## Plasma metabolite time course in rabbits after intravenous Nitroproston or saline

Chinchilla rabbits received a single injection into the ear vein of either Nitroproston (0.25 mg/kg) or saline, and blood plasma was sampled at intervals over the following hour. Nitroproston is an experimental drug for asthma and obstructive bronchitis that combines prostaglandin E2 with a nitric oxide-donating glyceryl dinitrate fragment. Plasma extracts were profiled by untargeted reverse-phase LC-MS, and compounds were annotated by matching mass and fragmentation to databases.

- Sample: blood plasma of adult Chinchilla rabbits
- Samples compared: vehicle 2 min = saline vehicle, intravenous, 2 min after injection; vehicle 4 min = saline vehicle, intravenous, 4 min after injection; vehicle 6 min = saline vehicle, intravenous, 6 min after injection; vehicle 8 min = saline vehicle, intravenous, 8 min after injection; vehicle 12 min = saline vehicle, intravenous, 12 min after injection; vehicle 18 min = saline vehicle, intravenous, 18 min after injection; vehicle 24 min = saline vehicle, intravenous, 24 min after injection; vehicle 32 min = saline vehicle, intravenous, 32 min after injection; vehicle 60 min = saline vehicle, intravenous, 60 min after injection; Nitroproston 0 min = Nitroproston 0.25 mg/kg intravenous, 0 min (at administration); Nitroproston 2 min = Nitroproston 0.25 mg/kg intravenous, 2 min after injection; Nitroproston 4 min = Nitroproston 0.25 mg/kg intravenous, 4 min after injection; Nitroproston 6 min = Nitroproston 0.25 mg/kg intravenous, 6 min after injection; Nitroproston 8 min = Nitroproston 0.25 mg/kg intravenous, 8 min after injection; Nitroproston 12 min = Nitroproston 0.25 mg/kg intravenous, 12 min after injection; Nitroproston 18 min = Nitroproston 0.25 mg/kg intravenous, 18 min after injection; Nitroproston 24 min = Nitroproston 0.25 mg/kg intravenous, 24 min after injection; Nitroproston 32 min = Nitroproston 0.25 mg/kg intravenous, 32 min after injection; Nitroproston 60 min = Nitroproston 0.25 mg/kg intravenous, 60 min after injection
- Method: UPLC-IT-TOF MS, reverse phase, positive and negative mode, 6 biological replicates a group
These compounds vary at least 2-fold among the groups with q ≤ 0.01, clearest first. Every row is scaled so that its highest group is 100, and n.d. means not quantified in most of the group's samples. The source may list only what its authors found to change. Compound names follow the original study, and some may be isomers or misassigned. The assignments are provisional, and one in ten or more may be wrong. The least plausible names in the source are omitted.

| Metabolite | vehicle 2 min | vehicle 4 min | vehicle 6 min | vehicle 8 min | vehicle 12 min | vehicle 18 min | vehicle 24 min | vehicle 32 min | vehicle 60 min | Nitroproston 0 min | Nitroproston 2 min | Nitroproston 4 min | Nitroproston 6 min | Nitroproston 8 min | Nitroproston 12 min | Nitroproston 18 min | Nitroproston 24 min | Nitroproston 32 min | Nitroproston 60 min |
| --- | --- | --- | --- | --- | --- | --- | --- | --- | --- | --- | --- | --- | --- | --- | --- | --- | --- | --- | --- |
| 2-Aminoadipic acid | 7 | 7 | 7 | 6 | 4 | 3 | 8 | 5 | 4 | 14 | 26 | 38 | 42 | 54 | 63 | 58 | 73 | 71 | 100 |
| Ursodeoxycholic acid | 38 | 45 | 52 | 53 | 45 | 36 | 31 | 44 | 100 | 35 | 21 | 12 | 14 | 12 | 9 | 10 | 9 | 11 | 10 |
| 12-Ketodeoxycholic acid | 90 | 98 | 95 | 89 | 97 | 100 | 90 | 100 | 33 | 87 | 40 | 43 | 35 | 23 | 23 | 32 | 45 | 36 | 23 |
| Xanthine | 100 | 94 | 90 | 91 | 100 | 89 | 87 | 95 | 88 | 96 | 57 | 37 | 25 | 35 | 33 | 29 | 48 | 48 | 28 |
| Phytosphingosine | 95 | 62 | 100 | 94 | 100 | 98 | 79 | 87 | 78 | 54 | 34 | 32 | 32 | 30 | 44 | 49 | 44 | 49 | 46 |

2-Aminoadipic acid climbs in treated animals and peaks at 60 min, while xanthine and phytosphingosine sit lower in treated animals from 2 min onward than in any vehicle group. The table holds features that the study selected as discriminating, and all names are putative database matches.